# CAR 12:0

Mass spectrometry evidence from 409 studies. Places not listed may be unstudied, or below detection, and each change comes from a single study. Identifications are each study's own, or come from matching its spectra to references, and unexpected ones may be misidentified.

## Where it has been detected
blood plasma (Homo sapiens)	46 studies
blood serum (Homo sapiens)	43 studies
blood serum (Mus musculus)	39 studies
feces (Mus musculus)	25 studies
feces (Homo sapiens)	23 studies
liver (Mus musculus)	15 studies
blood serum (Rattus norvegicus)	13 studies
blood plasma (Mus musculus)	11 studies
blood (Homo sapiens)	9 studies
brain (Mus musculus)	9 studies
urine (Homo sapiens)	8 studies
hippocampus (Mus musculus)	4 studies
heart (Mus musculus)	4 studies
blood plasma (Rattus norvegicus)	4 studies
breast milk (Homo sapiens)	3 studies
red blood cells (Homo sapiens)	3 studies
colon (Mus musculus)	3 studies
intestinal contents (Mus musculus)	3 studies
gastrocnemius muscle (Mus musculus)	3 studies
blood serum (Ovis aries)	3 studies
liver (Rattus norvegicus)	3 studies
rumen fluid (Bos taurus)	2 studies
colorectal tumor (Homo sapiens)	2 studies
seminal plasma (Homo sapiens)	2 studies
dried blood spot (Homo sapiens)	2 studies
AGS cells (Homo sapiens)	2 studies
intestinal contents (Larimichthys crocea)	2 studies
lung (Mus musculus)	2 studies
colon contents (Mus musculus)	2 studies
heart left ventricle (Mus musculus)	2 studies
cecal contents (Mus musculus)	2 studies
hepatocellular carcinoma (Mus musculus)	2 studies
skeletal muscle (Mus musculus)	2 studies
cerebral cortex (Mus musculus)	2 studies
quadriceps muscle (Mus musculus)	2 studies
longissimus dorsi muscle (Ovis aries)	2 studies
cecal contents (Rattus norvegicus)	2 studies
esophagus (Rattus norvegicus)	2 studies
feces (Rattus norvegicus)	2 studies
blood serum (Sus scrofa)	2 studies
biceps femoris muscle (Sus scrofa)	2 studies
intestinal contents (Acrossocheilus fasciatus)	1 study
coelomic fluid (Azumapecten farreri)	1 study
liver (Bos grunniens)	1 study
milk (Bos grunniens)	1 study
jejunum (Bos grunniens)	1 study
jejunum (Bos grunniens with Escherichia coli)	1 study
jejunum (Bos grunniens with Escherichia coli with Pediococcus pentosaceus)	1 study
blood serum (Bos taurus)	1 study
blood plasma (Bos taurus)	1 study
milk (Bos taurus)	1 study
milk (Bubalus bubalis)	1 study
milk (Camelus bactrianus)	1 study
blood plasma (Canis lupus familiaris)	1 study
semen (Capra hircus)	1 study
skeletal muscle (Capra hircus)	1 study
rumen fluid (Capra hircus)	1 study
liver (Capra hircus)	1 study
milk (Capra hircus)	1 study
antler tip mesenchyme (Cervus nippon)	1 study
sperm (Crassostrea gigas)	1 study
oocytes (Crassostrea gigas)	1 study
CHO cells (Cricetulus griseus)	1 study
hindgut (Cyprinus carpio)	1 study
hindgut (Cyprinus carpio with Aeromonas hydrophila)	1 study
intestinal contents (Cyprinus carpio)	1 study
larva (Danio rerio)	1 study
intestine (Danio rerio)	1 study
whole adult (Drosophila melanogaster)	1 study
carcass (Drosophila melanogaster)	1 study
gut (Eisenia fetida)	1 study
brain (Eleutheronema tetradactylum)	1 study
intestine (Eleutheronema tetradactylum)	1 study
epidermis (Epinephelus fuscoguttatus x Epinephelus lanceolatus)	1 study
milk (Equus asinus)	1 study
milk (Equus caballus)	1 study
hepatopancreas (Eriocheir sinensis)	1 study
cultured cells (Euglena gracilis)	1 study
seminal plasma (Gallus gallus)	1 study
breast muscle (Gallus gallus)	1 study
cecum (Gallus gallus)	1 study
subcutaneous adipose tissue (Gallus gallus domesticus)	1 study
HCT116 cells (Homo sapiens)	1 study
SiHa cells (Homo sapiens)	1 study
liver (Homo sapiens)	1 study
T47D cells (Homo sapiens)	1 study
myometrium (Homo sapiens)	1 study
carotid atherosclerotic plaque (Homo sapiens)	1 study
aortic valve (Homo sapiens)	1 study
vagina (Homo sapiens)	1 study
H1792 cells (Homo sapiens)	1 study
bronchoalveolar lavage fluid (Homo sapiens)	1 study
heart left ventricle (Homo sapiens)	1 study
colostrum (Homo sapiens)	1 study
HK-2 cells (Homo sapiens)	1 study
HEK293 cells (Homo sapiens)	1 study
stomach (Homo sapiens)	1 study
diabetic foot ulcer (Homo sapiens with Staphylococcus aureus)	1 study
colon (Homo sapiens)	1 study
THLE-2 cells (Homo sapiens)	1 study
NCI-H460 cells (Homo sapiens)	1 study
left atrial appendage (Homo sapiens)	1 study
synovial fluid (Homo sapiens)	1 study
skin fibroblasts (Homo sapiens)	1 study
N/TERT-1 cells (Homo sapiens)	1 study
A549 cells (Homo sapiens)	1 study
A549 cells (Homo sapiens with Alphainfluenzavirus influenzae)	1 study
786-O xenograft tumor (Homo sapiens with Mus musculus)	1 study
kidney (Homo sapiens)	1 study
vitreous humor (Homo sapiens)	1 study
biliary organoids (Homo sapiens)	1 study
podocytes (Homo sapiens)	1 study
gastric cancer cell lines (Homo sapiens)	1 study
H1975 cells (Homo sapiens)	1 study
breast (Homo sapiens)	1 study
bronchial epithelial lining fluid (Homo sapiens)	1 study
sputum (Homo sapiens)	1 study
skin (Homo sapiens)	1 study
patient-derived xenograft tumor (Homo sapiens with Mus musculus)	1 study
breast tumor (Homo sapiens)	1 study
meconium (Homo sapiens)	1 study
leukocytes (Homo sapiens)	1 study
oropharynx (Homo sapiens)	1 study
uterine fluid (Homo sapiens)	1 study
meningioma (Homo sapiens)	1 study
blood plasma (Homo sapiens with Plasmodium falciparum)	1 study
semen (Homo sapiens)	1 study
MCF-7 cells (Homo sapiens)	1 study
MDA-MB-231 cells (Homo sapiens)	1 study
milk (Homo sapiens)	1 study
skeletal muscle (Homo sapiens)	1 study
esophageal squamous cell carcinoma cells (Homo sapiens)	1 study
glioblastoma xenograft (Homo sapiens with Mus musculus)	1 study
nasal mucus (Homo sapiens)	1 study
colorectum (Homo sapiens)	1 study
follicular fluid (Homo sapiens)	1 study
PANC-1 cells (Homo sapiens)	1 study
SW1990 cells (Homo sapiens)	1 study
pancreas (Homo sapiens)	1 study
Panc 10.05 cells (Homo sapiens)	1 study
anterior insular cortex (Macaca fascicularis)	1 study
parietal cortex (Macaca fascicularis)	1 study
primary visual cortex (Macaca fascicularis)	1 study
colon (Macaca fascicularis)	1 study
urine (Macaca mulatta with Plasmodium knowlesi)	1 study
hemolymph (Macrobrachium rosenbergii)	1 study
hepatopancreas (Macrobrachium rosenbergii)	1 study
intestinal contents (Micropterus salmoides)	1 study
brown adipocytes (Mus musculus)	1 study
sperm (Mus musculus)	1 study
testis (Mus musculus)	1 study
blood (Mus musculus)	1 study
dorsal skin (Mus musculus)	1 study
B16 cells (Mus musculus)	1 study
MPC-5 cells (Mus musculus)	1 study
feces (Mus musculus with Rhizopus microsporus)	1 study
Kupffer cells (Mus musculus)	1 study
tumor-associated macrophages (Mus musculus)	1 study
frontal lobe (Mus musculus)	1 study
skin wound (Mus musculus)	1 study
feces (Mus musculus with Limosilactobacillus fermentum)	1 study
4T1 tumor (Mus musculus)	1 study
skin (Mus musculus)	1 study
feces (Mus musculus with Saccharomyces boulardii)	1 study
intestine (Mus musculus)	1 study
left ventricle (Mus musculus)	1 study
liver tumor (Mus musculus)	1 study
colorectal tumor (Mus musculus)	1 study
colonic contents (Mus musculus)	1 study
intestinal contents (Mus musculus with Escherichia coli)	1 study
heart ventricle (Mus musculus)	1 study
epididymal white adipose tissue (Mus musculus)	1 study
visceral white adipose tissue (Mus musculus)	1 study
prostate (Mus musculus)	1 study
placenta (Mus musculus)	1 study
fetal serum (Mus musculus)	1 study
kidney (Mus musculus)	1 study
embryonic fibroblasts (Mus musculus)	1 study
striatum (Mus musculus)	1 study
articular cartilage (Mus musculus)	1 study
longissimus dorsi muscle (Oryctolagus cuniculus)	1 study
milk (Ovis aries)	1 study
colon (Rattus norvegicus)	1 study
kidney (Rattus norvegicus)	1 study
trigeminal nucleus caudalis (Rattus norvegicus)	1 study
hippocampus (Rattus norvegicus)	1 study
feces (Rhinolophus ferrumequinum)	1 study
intestine (Seriola dumerili)	1 study
midgut (Sesamia inferens)	1 study
blood plasma (Sus scrofa)	1 study
cecal content (Sus scrofa)	1 study
cervix (Sus scrofa)	1 study
endometrium (Sus scrofa)	1 study
jejunum (Sus scrofa)	1 study
longissimus dorsi muscle (Sus scrofa)	1 study
heart (Sus scrofa)	1 study
milk (Sus scrofa)	1 study
liver (Sus scrofa)	1 study
feces (Taeniopygia guttata)	1 study
larva (Tenebrio molitor)	1 study

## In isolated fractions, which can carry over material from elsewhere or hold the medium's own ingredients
duodenum, mucus (Camelus bactrianus)	1 study
urine, extracellular vesicles (Homo sapiens)	1 study
gastric cancer organoids, culture medium (Homo sapiens)	1 study
red blood cells, erythrocytes (Homo sapiens)	1 study

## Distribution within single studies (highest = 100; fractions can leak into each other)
Homo sapiens: blood plasma 100, blood 72, red blood cells 47

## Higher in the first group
human A549 lung adenocarcinoma cells; influenza A H1N1 (WSN) infection vs mock: 1.9× (n=6)
blood plasma of male BALB/c mice with experimental autoimmune myocarditis; day 21 vs day 10 of experimental autoimmune myocarditis, vehicle-treated: 2× (n=6)
blood plasma of healthy young human volunteers; 58 h vs 10 h fasting: 6.9× (n=4)
blood plasma of C57BL/6 mice; 1 week of wheel-running exercise vs sedentary: 5.1× (n=3)
blood serum of BALB/c mice; co-housed with pet store mice (4 weeks) vs specific pathogen-free, BALB/c: 3.3× (n=6)
blood serum of C57BL/6 mice with cerulein-induced acute pancreatitis; Saccharomyces boulardii vs none, both with acute pancreatitis: 1.7× (n=6)
blood serum of adult male C57BL/6J mice; high-fat diet vs standard diet, wild type: 14× (n=4)
blood serum of adult male C57BL/6J mice; high-fat diet vs standard diet, NQO1 transgenic: 11× (n=5)
blood serum of adults; end-stage renal disease vs healthy: 2.4× (n=68)
blood serum of 87-week-old female C57BL/6J mice; calorie restriction (fasted overnight) vs ad libitum feeding (not fasted): 2× (n=8)
colorectal tumours of AOM/DSS-treated female C57BL/6J mice; Faecalibacterium prausnitzii plus Peptostreptococcus stomatis vs no bacterial intervention: 2.5× (n=3)
epididymal white adipose tissue of adult male C57BL/6J mice; high-fat diet vs standard diet, wild type: 7.3× (n=5)
feces of mice; cefoperazone in drinking water vs clean water: 2.1× (n=5)
feces of adult C57BL/6J mice; DSS-induced colitis vs untreated control: 2.4× (n=8)
flash-frozen stool of human infants admitted to neonatal intensive care; second vs first sampling time point (about 3 weeks later): 6.5× (n=16)
human feces; inflammatory bowel disease vs healthy controls: 30× (n=43)
feces of female C57BL/6J mice; antibiotic treatment vs untreated: 45× (n=8)
gastrocnemius muscle of adult female C57BL/6J mice; cecal transfer from exercise-trained vs sedentary donors, both with hindlimb immobilization: 1.9× (n=9)
human HCT116 colorectal cancer cells; ECI2 overexpression vs negative control vector: 2.1× (n=3)
heart ventricle tissue of mice; high-fat diet vs chow, wild type at 4 months: 5.1× (n=10)
heart ventricle tissue of mice; high-fat diet vs chow, wild type at 10 months: 3.7× (n=6)
heart ventricle tissue of mice; high-fat diet vs chow, ob/ob at 2 months: 4.9× (n=10)
heart ventricle tissue of mice; high-fat diet vs chow, ob/ob at 4 months: 2.7× (n=9)
heart ventricle tissue of mice; high-fat diet vs chow, ob/ob at 10 months: 2.5× (n=10)
intestinal contents of largemouth bass (Micropterus salmoides); high-fat diet vs control diet: 4× (n=6)
surgically resected human kidney tissue from clear cell renal cell carcinoma patients; ccRCC tumour vs adjacent normal kidney: 9.7× (n=11)
liver of C57BL/6 mice; high-fat high-sucrose diet vs low-fat low-sucrose diet: 2.2× (n=8)
lung tissue of mice; LPS-induced acute lung injury vs PBS: 1.8× (n=10)
red blood cells separated from blood of healthy young human volunteers; 34 h vs 10 h fasting: 3.3× (n=4)
red blood cells separated from blood of healthy young human volunteers; 58 h vs 10 h fasting: 5× (n=4)
skeletal muscle of adult male C57BL/6J mice; high-fat diet vs standard diet, wild type: 2.5× (n=5)
skeletal muscle of adult male C57BL/6J mice; high-fat diet vs standard diet, NQO1 transgenic: 5.9× (n=5)
skin biopsies from the lower leg of older human adults; acute wound edge day 7 vs unwounded skin: 3.7× (n=13)
skin biopsies from the lower leg of older human adults; acute wound edge day 7 vs day 1: 2.5× (n=13)
skin biopsies from the lower leg of older human adults; chronic venous ulcer edge vs unwounded skin: 3.4× (n=9)
cauda epididymal spermatozoa of 8-week-old male mice; Tex44 knockout vs wild type: 4.7× (n=9)
visceral white adipose tissue of adult male C57BL/6J mice; high-fat diet vs standard diet, wild type: 23× (n=5)
visceral white adipose tissue of adult male C57BL/6J mice; high-fat diet vs standard diet, NQO1 transgenic: 7.3× (n=5)

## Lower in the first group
knee articular cartilage of wild-type male mice; 18-month-old vs 2-month-old: 2.5× (n=6)
human blood plasma; hepatocellular carcinoma vs healthy donors: 2.6× (n=35)
human blood plasma; benign hepatic lesions vs healthy donors: 2.5× (n=35)
EDTA blood plasma of adults; acute COVID-19 (at hospital admission) vs healthy controls: 1.6× (n=28)
EDTA blood plasma of adults; 6 months after COVID-19 hospitalization vs healthy controls: 1.8× (n=28)
human serum; chronic kidney disease vs healthy: 2× (n=9)
blood serum of Wistar rats; alcohol dependence with 24 h withdrawal vs water controls: 1.9× (n=8)
blood serum of 7-week-old female C57BL/6 mice; Charles River (hyperparasitemia-susceptible) vs Jackson (resistant) vendor mice: 2× (n=6)
blood serum of adult women; breast cancer vs healthy controls: 1.9× (n=27)
feces of human infants at risk of allergy; 12 months vs 6 months, vaginally delivered non-allergic infants: 8× (n=39)
hippocampus of male Sprague-Dawley rats; Buyang Huanwu decoction vs untreated, both after middle cerebral artery occlusion: 1.8× (n=8)
jejunum of yak calves; ETEC challenge vs unchallenged control: 1.7× (n=8)
liver of C57BL/6 mice; postnatal day 56 vs postnatal day 21, vehicle-treated: 2.3× (n=6)
seminal plasma of men; gonadotropin-treated idiopathic hypogonadotropic hypogonadism vs healthy: 3.1× (n=13)
human urine; chronic kidney disease vs healthy: 2.6× (n=9)

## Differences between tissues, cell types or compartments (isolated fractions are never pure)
Homo sapiens; red blood cell fraction vs plasma: 2× lower (n=4)